== Oleic acid ==

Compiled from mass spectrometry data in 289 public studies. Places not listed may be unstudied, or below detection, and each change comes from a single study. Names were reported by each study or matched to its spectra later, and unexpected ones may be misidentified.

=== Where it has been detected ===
  blood plasma (Homo sapiens)  22 studies
  blood serum (Homo sapiens)  19 studies
  feces (Homo sapiens)  17 studies
  feces (Mus musculus)  15 studies
  liver (Mus musculus)  14 studies
  blood serum (Mus musculus)  14 studies
  colon contents (Mus musculus)  7 studies
  blood plasma (Mus musculus)  5 studies
  heart (Mus musculus)  5 studies
  cecal contents (Mus musculus)  3 studies
  blood plasma (Bos taurus)  2 studies
  blood serum (Bos taurus)  2 studies
  liver (Eleutheronema tetradactylum)  2 studies
  blood plasma (Equus caballus)  2 studies
  cecal contents (Gallus gallus)  2 studies
  saliva (Homo sapiens)  2 studies
  kidney (Mus musculus)  2 studies
  blood serum (Rattus norvegicus)  2 studies
  mesenteric adipose tissue (Sus scrofa)  2 studies
  omental adipose tissue (Sus scrofa)  2 studies
  subcutaneous adipose tissue (Sus scrofa)  2 studies
  pericardial adipose tissue (Sus scrofa)  2 studies
  retroperitoneal adipose tissue (Sus scrofa)  2 studies
  milk (Sus scrofa)  2 studies
  blood serum (Sus scrofa)  2 studies
  bloodstream form (Trypanosoma brucei)  2 studies
  cultured cells (Acinetobacter baumannii)  1 study
  mycelium (Acrophialophora levis)  1 study
  feces (Andrias davidianus)  1 study
  larva (Anisakis simplex)  1 study
  subcutaneous adipose tissue (Anser cygnoides)  1 study
  visceral adipose tissue (Anser cygnoides)  1 study
  leaf (Arabidopsis thaliana)  1 study
  root (Arabidopsis thaliana)  1 study
  seed (Arabidopsis thaliana)  1 study
  mycelium (Aspergillus fumigatus)  1 study
  midgut (Bombyx mori)  1 study
  whole larva (Bombyx mori)  1 study
  lung (Bos grunniens)  1 study
  liver (Bos grunniens)  1 study
  milk (Bos grunniens)  1 study
  jejunum (Bos grunniens)  1 study
  jejunum (Bos grunniens with Escherichia coli)  1 study
  jejunum (Bos grunniens with Escherichia coli with Pediococcus pentosaceus)  1 study
  feces (Bos taurus)  1 study
  mammary gland (Bos taurus)  1 study
  milk (Bos taurus)  1 study
  mammary epithelial cells (Bos taurus)  1 study
  milk (Bubalus bubalis)  1 study
  milk (Camelus bactrianus)  1 study
  cultured cells (Candida glabrata)  1 study
  cultured cells (Candidozyma auris)  1 study
  blood plasma (Canis lupus familiaris)  1 study
  inflorescence (Cannabis sativa)  1 study
  semen (Capra hircus)  1 study
  milk (Capra hircus)  1 study
  feces (Capra hircus)  1 study
  cultured cells (Chlamydomonas reinhardtii)  1 study
  cultured cells (Chlorella sp.)  1 study
  whole plant (Cremastra appendiculata)  1 study
  CHO cells (Cricetulus griseus)  1 study
  leaf (Cucumis sativus)  1 study
  hypocotyl (Cucurbita moschata)  1 study
  root (Cucurbita pepo)  1 study
  hindgut (Cyprinus carpio)  1 study
  hindgut (Cyprinus carpio with Aeromonas hydrophila)  1 study
  intestinal contents (Cyprinus carpio)  1 study
  larva (Danio rerio)  1 study
  larva (Danio rerio with Streptococcus pneumoniae)  1 study
  head (Drosophila melanogaster)  1 study
  muscle (Drosophila melanogaster)  1 study
  brain (Eleutheronema tetradactylum)  1 study
  intestine (Eleutheronema tetradactylum)  1 study
  milk (Equus asinus)  1 study
  milk (Equus caballus)  1 study
  cultured cells (Escherichia coli)  1 study
  lung (Gallus gallus)  1 study
  lung (Gallus gallus with Avian orthoavulavirus 1)  1 study
  blood plasma (Gallus gallus)  1 study
  blood plasma (Gallus gallus with Mycoplasma synoviae)  1 study
  blood serum (Gallus gallus)  1 study
  seminal plasma (Gallus gallus)  1 study
  feces (Gallus gallus)  1 study
  hypocotyl (Glycine max with Rhizoctonia solani)  1 study
  tempeh (Glycine max with Rhizopus sp.)  1 study
  leaf (Glycine soja)  1 study
  root (Glycine soja)  1 study
  SiHa cells (Homo sapiens)  1 study
  HEK293 cells (Homo sapiens)  1 study
  liver (Homo sapiens)  1 study
  heart (Homo sapiens)  1 study
  iPSC-derived cardiomyocytes (Homo sapiens)  1 study
  HAP1 cells (Homo sapiens)  1 study
  NCI-H2452 cells (Homo sapiens)  1 study
  Huh7 cells (Homo sapiens)  1 study
  H1792 cells (Homo sapiens)  1 study
  left atrial appendage (Homo sapiens)  1 study
  nasal mucosa (Homo sapiens)  1 study
  tear fluid (Homo sapiens)  1 study
  seminal plasma (Homo sapiens)  1 study
  A549 cells (Homo sapiens)  1 study
  A549 cells (Homo sapiens with Alphainfluenzavirus influenzae)  1 study
  pluripotent stem cells (Homo sapiens)  1 study
  definitive endoderm (Homo sapiens)  1 study
  A2780/DDP cells (Homo sapiens)  1 study
  Jurkat cells (Homo sapiens)  1 study
  blood plasma (Homo sapiens with Plasmodium falciparum)  1 study
  HEK293T cells (Homo sapiens)  1 study
  sputum (Homo sapiens)  1 study
  oropharynx (Homo sapiens)  1 study
  uterine fluid (Homo sapiens)  1 study
  HSC-3 cells (Homo sapiens)  1 study
  milk (Homo sapiens)  1 study
  cervicovaginal fluid (Homo sapiens)  1 study
  nasal mucus (Homo sapiens)  1 study
  HepG2 cells (Homo sapiens)  1 study
  in vitro-differentiated adipocytes (Homo sapiens)  1 study
  cultured cells (Komagataella phaffii)  1 study
  aerial parts (Limoniastrum monopetalum)  1 study
  anterior insular cortex (Macaca fascicularis)  1 study
  parietal cortex (Macaca fascicularis)  1 study
  primary visual cortex (Macaca fascicularis)  1 study
  feces (Manis javanica with Manis pentadactyla)  1 study
  leaf (Medicago sativa)  1 study
  chondrocytes (Mus musculus)  1 study
  brown adipocytes (Mus musculus)  1 study
  sperm (Mus musculus)  1 study
  hepatocellular carcinoma (Mus musculus)  1 study
  Kupffer cells (Mus musculus)  1 study
  jejunum (Mus musculus)  1 study
  tumor-associated macrophages (Mus musculus)  1 study
  4T1 tumor (Mus musculus)  1 study
  skeletal muscle (Mus musculus)  1 study
  intestinal contents (Mus musculus)  1 study
  mammary epithelial organoids (Mus musculus)  1 study
  gastrocnemius muscle (Mus musculus)  1 study
  subcutaneous adipose tissue (Mus musculus)  1 study
  stomach (Mus musculus)  1 study
  colon (Mus musculus)  1 study
  Th1 cells (Mus musculus)  1 study
  brain (Mus musculus)  1 study
  entorhinal cortex (Mus musculus)  1 study
  primary visual cortex (Mus musculus)  1 study
  inguinal white adipose tissue (Mus musculus)  1 study
  gonadal white adipose tissue (Mus musculus)  1 study
  cerebral cortex (Mus musculus)  1 study
  macrophages (Mus musculus)  1 study
  RAW264.7 cells (Mus musculus)  1 study
  Hoxb8-ER immortalized myeloid progenitors (Mus musculus)  1 study
  leaf (Nicotiana tabacum)  1 study
  head kidney monocytes/macrophages (Oreochromis niloticus)  1 study
  blood plasma (Oryctolagus cuniculus)  1 study
  seed (Oryza sativa)  1 study
  longissimus dorsi muscle (Ovis aries)  1 study
  feces (Ovis aries)  1 study
  subcutaneous adipose tissue (Ovis aries)  1 study
  omental adipose tissue (Ovis aries)  1 study
  mesenteric adipose tissue (Ovis aries)  1 study
  retroperitoneal adipose tissue (Ovis aries)  1 study
  tail adipose tissue (Ovis aries)  1 study
  milk (Ovis aries)  1 study
  hepatopancreas (Penaeus vannamei)  1 study
  mycelium (Phytophthora nicotianae)  1 study
  leaf (Pisum sativum)  1 study
  phloem (Populus tremula)  1 study
  cambium (Populus tremula)  1 study
  expanding xylem (Populus tremula)  1 study
  mature xylem (Populus tremula)  1 study
  cultured cells (Pseudomonas aeruginosa)  1 study
  thallus (Ramalina farinacea)  1 study
  blood plasma (Rattus norvegicus)  1 study
  liver (Rattus norvegicus)  1 study
  colon (Rattus norvegicus)  1 study
  myocardium (Rattus norvegicus)  1 study
  intestinal contents (Rattus norvegicus)  1 study
  cecal contents (Rattus norvegicus)  1 study
  INS-1 cells (Rattus norvegicus)  1 study
  inguinal white adipose tissue (Rattus norvegicus)  1 study
  cultured cells (Saccharomyces cerevisiae)  1 study
  intestine (Seriola dumerili)  1 study
  leaf (Solanum habrochaites)  1 study
  glandular trichome (Solanum habrochaites)  1 study
  leaf (Solanum lycopersicum)  1 study
  leaf (Solanum lycopersicum with Phytophthora infestans)  1 study
  tuber (Solanum tuberosum)  1 study
  root (Sorghum bicolor)  1 study
  whole plant (Spirodela polyrhiza)  1 study
  cultured cells (Staphylococcus aureus)  1 study
  cultured cells (Streptococcus pyogenes)  1 study
  cultured cells (Streptomyces clavuligerus)  1 study
  embryo (Strongylocentrotus purpuratus)  1 study
  feces (Sus scrofa)  1 study
  blood plasma (Sus scrofa)  1 study
  abdominal subcutaneous adipose tissue (Sus scrofa)  1 study
  perivascular adipose tissue (Sus scrofa)  1 study
  bone marrow adipose tissue (Sus scrofa)  1 study
  epicardial adipose tissue (Sus scrofa)  1 study
  intermuscular adipose tissue (Sus scrofa)  1 study
  mammary adipose tissue (Sus scrofa)  1 study
  perirenal adipose tissue (Sus scrofa)  1 study
  spleen-associated adipose tissue (Sus scrofa)  1 study
  placenta (Sus scrofa)  1 study
  liver (Sus scrofa)  1 study
  sausage (Sus scrofa)  1 study
  pupa (Telenomus remus)  1 study
  cultured cells (Tetraselmis chuii)  1 study
  anther (Triticum aestivum with Fusarium graminearum)  1 study
  leaf (Triticum aestivum)  1 study
  mycelium (Verticillium dahliae)  1 study
  cultured cells (Vibrio parahaemolyticus)  1 study
  flower (Vitex negundo)  1 study
  stem (Vitex negundo)  1 study
  leaf (Vitex negundo)  1 study
  rhizosphere soil (microbial community with Toona sinensis)  1 study
  rhizosphere soil (microbial community with Vernicia fordii)  1 study
  rhizosphere soil (microbial community with Cornus wilsoniana)  1 study
  grassland soil (microbial community)  1 study
  forest soil (microbial community)  1 study
  stinky tofu brine (microbial community with Glycine max)  1 study
  rhizosphere soil (microbial community with Glycine max)  1 study

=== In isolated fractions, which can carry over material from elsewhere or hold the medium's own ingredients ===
  cultured cells, culture medium (Saccharomyces cerevisiae)  2 studies
  root apoplastic fluid, culture medium (Brassica rapa with Pseudomonas sp.)  1 study
  blastocyst, culture medium (Homo sapiens)  1 study
  cultured cells, outer membrane vesicles (Lactococcus lactis)  1 study
  cultured cells, culture medium (Microcystis aeruginosa)  1 study
  proximal colon, mucus (Mus musculus)  1 study
  mid colon, mucus (Mus musculus)  1 study
  distal colon, mucus (Mus musculus)  1 study
  mammary epithelial organoids, culture medium (Mus musculus)  1 study
  cultured cells, culture medium (Rhizopus microsporus)  1 study
  cultured cells, culture medium (Saccharomyces cerevisiae with Weissella confusa)  1 study
  cultured cells, culture medium (Weissella confusa)  1 study
  biological soil crust, soil water (microbial community)  1 study

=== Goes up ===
  human blood plasma; pulmonary nodules vs healthy: 1.6x (n=20)
  blood plasma of male wildland firefighters; after 45-min intense exercise vs before: 2.8x (n=11)
  blood plasma of C57BL/6 mice; 1 week of wheel-running exercise vs sedentary: 2x (n=3)
  blood plasma of multiparous Holstein dairy cows; day of calving vs 21 days prepartum: 3.3x (n=22)
  serum of adult COVID-19 patients without major comorbidities; critical vs asymptomatic COVID-19: 2.7x (n=5)
  serum of adult COVID-19 patients without major comorbidities; fatal vs asymptomatic COVID-19: 2.3x (n=16)
  Staphylococcus aureus strain BPH2760 cells; human serum vs RPMI medium: 8.1x (n=6)
  Staphylococcus aureus strain BPH2819 cells; human serum vs RPMI medium: 13x (n=6)
  Staphylococcus aureus strain BPH2900 cells; human serum vs RPMI medium: 14x (n=6)
  Staphylococcus aureus strain BPH2947 cells; human serum vs RPMI medium: 5.7x (n=6)
  Staphylococcus aureus strain BPH2986 cells; human serum vs RPMI medium: 6.5x (n=6)
  cells of the clinical Escherichia coli isolate B36; pooled human serum vs RPMI medium (2 h): 1.7x (n=6)
  cells of the clinical Escherichia coli isolate MS14384; pooled human serum vs RPMI medium (2 h): 2.5x (n=6)
  cells of the clinical Escherichia coli isolate MS14386; pooled human serum vs RPMI medium (2 h): 2.4x (n=6)
  cell-wall deficient Chlamydomonas reinhardtii CC-400 cw15 cells grown in light in TAP medium; nitrogen deprivation 24 h vs 0 h: 2.1x (n=3)
  Streptococcus suis ATCC 700794 cells grown in Todd-Hewitt broth to exponential phase; tylosin-selected macrolide-resistant strain vs sensitive parent strain: 17x (n=6)
  Candida auris cells grown on agar plates; glycerol (YPG) vs glucose (YPD) medium, wild type: 3.9x (n=4)
  Candida auris cells grown on agar plates; bcr1 deletion vs wild type, both on YPD: 1.8x (n=4)
  Candida auris cells grown on agar plates; bcr1 deletion vs wild type, both on YPG: 1.9x (n=4)
  Candida auris cells grown on agar plates; glycerol (YPG) vs glucose (YPD) medium, bcr1 deletion: 4x (n=4)
  olive oil from Olea europaea; defective (fusty, musty, rancid) vs extra virgin olive oil: 2.2x (n=8)
  roots of Cucurbita pepo cv. Xinhu 105 seedlings; 200 mM NaCl vs water (1 day): 2.8x (n=3)
  Changsha stinky tofu fermentation brine; 15 days vs 0 days of fermentation: 9.7x (n=6)
  Changsha stinky tofu fermentation brine; 30 days vs 0 days of fermentation: 87x (n=6)
  Changsha stinky tofu fermentation brine; 45 days vs 0 days of fermentation: 73x (n=6)
  Changsha stinky tofu fermentation brine; 60 days vs 0 days of fermentation: 97x (n=6)

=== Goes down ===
  hepatopancreas of Pacific white shrimp (Penaeus vannamei); hemocyanin RNAi knockdown vs EGFP dsRNA control: 2.7x (n=10)
  preservative-free low-temperature pork sausage in natural porcine casing; storage at 20 °C for 10 days vs day 0: 1.5x (n=6)
  preservative-free low-temperature pork sausage in natural porcine casing; storage at 20 °C for 12 days vs day 0: 2x (n=6)

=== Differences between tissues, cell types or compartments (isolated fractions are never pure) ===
  Vitex negundo; flower vs stem: 2.1x lower (n=3)